CAR 12:0;OH

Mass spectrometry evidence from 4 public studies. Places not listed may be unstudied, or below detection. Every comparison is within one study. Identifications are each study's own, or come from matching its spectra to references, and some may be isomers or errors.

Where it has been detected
blood plasma (Homo sapiens) | 1 study
stomach (Mus musculus) | 1 study
brown adipose tissue (Mus musculus) | 1 study
liver (Rattus norvegicus) | 1 study